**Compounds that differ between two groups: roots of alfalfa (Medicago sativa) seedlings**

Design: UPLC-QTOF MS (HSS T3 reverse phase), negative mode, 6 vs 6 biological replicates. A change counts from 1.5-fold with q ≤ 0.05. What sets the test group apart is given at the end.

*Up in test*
{"Name": "Isoliquiritigenin", "Factor": "10-fold", "Same direction in": "6/6", "q": "2e-07"}
{"Name": "LPC 18:2", "Factor": "6.8-fold", "Same direction in": "6/6", "q": "3e-06"}
{"Name": "LPE 18:0", "Factor": "4.6-fold", "Same direction in": "6/6", "q": "5e-05"}
{"Name": "Apigenin", "Factor": "4-fold", "Same direction in": "6/6", "q": 0.002}
{"Name": "Rhamnose", "Factor": "4-fold", "Same direction in": "6/6", "q": "2e-07"}
{"Name": "Pantothenic acid", "Factor": "3.5-fold", "Same direction in": "6/6", "q": "1e-06"}
{"Name": "LPC 18:0", "Factor": "3.3-fold", "Same direction in": "6/6", "q": 0.0009}
{"Name": "Aconitic acid", "Factor": "3.2-fold", "Same direction in": "6/6", "q": "1e-08"}
{"Name": "LPE 16:0", "Factor": "3.1-fold", "Same direction in": "6/6", "q": 0.0007}
{"Name": "Raffinose", "Factor": "2.7-fold", "Same direction in": "6/6", "q": "4e-05"}
{"Name": "3,9-Dihydroxypterocarpan", "Factor": "2.4-fold", "Same direction in": "6/6", "q": 0.007}
{"Name": "LPE 18:2", "Factor": "2.3-fold", "Same direction in": "6/6", "q": "4e-05"}
{"Name": "Allantoic acid", "Factor": "1.9-fold", "Same direction in": "6/6", "q": 0.001}
{"Name": "LPE 18:1", "Factor": "1.9-fold", "Same direction in": "6/6", "q": 0.02}
{"Name": "Formononetin", "Factor": "1.8-fold", "Same direction in": "6/6", "q": "7e-06"}
{"Name": "1-O-Caffeoylglucose", "Factor": "1.8-fold", "Same direction in": "6/6", "q": "3e-05"}
{"Name": "LPA 16:0", "Factor": "1.7-fold", "Same direction in": "6/6", "q": 0.002}

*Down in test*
{"Compound": "Gluconic acid", "Factor": "2.1-fold", "Same direction in": "6/6", "q": "3e-06"}
{"Compound": "Sinapic acid", "Factor": "1.9-fold", "Same direction in": "6/6", "q": 0.002}

The comparison: 1 d rewatering after drought vs drought, cultivar WL168. Seedlings of the drought-resistant alfalfa cultivar WL168 were droughted for 7 days at 12–15% soil relative water content. Roots of plants rewatered for 1 day were compared with roots of plants still under drought. Samples were profiled by reverse-phase UPLC-QTOF mass spectrometry in negative ion mode.

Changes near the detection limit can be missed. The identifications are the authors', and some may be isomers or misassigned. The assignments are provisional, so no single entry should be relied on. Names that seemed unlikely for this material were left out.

The chalcone isoliquiritigenin rose about tenfold within a day of rewatering. It was accompanied by apigenin, 3,9-dihydroxypterocarpan, formononetin and a broad rise in lysophospholipids. Raffinose was also higher, whereas gluconic and sinapic acids fell.